SM 42:0;O2

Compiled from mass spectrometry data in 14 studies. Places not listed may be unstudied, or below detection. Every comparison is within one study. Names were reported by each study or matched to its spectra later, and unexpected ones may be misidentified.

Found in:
- liver (Mus musculus); 2 studies
- whole organism (Caenorhabditis elegans); 1 study
- lung (Canis lupus familiaris); 1 study
- lung (Canis lupus familiaris with Toxocara canis); 1 study
- heart left ventricle (Homo sapiens); 1 study
- DLD-1 cells (Homo sapiens); 1 study
- tear fluid (Homo sapiens); 1 study
- breast milk (Homo sapiens); 1 study
- blood plasma (Homo sapiens); 1 study
- blood serum (Homo sapiens); 1 study
- brown adipose tissue (Mus musculus); 1 study
- brain (Mus musculus); 1 study
- colon contents (Mus musculus); 1 study
- colon contents (Mus musculus with Trichinella spiralis); 1 study
- kidney (Rattus norvegicus); 1 study

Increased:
- Trichinella spiralis infection (8 dpi) vs uninfected — colon contents of male C57BL/6 mice — 2.8× (n=6)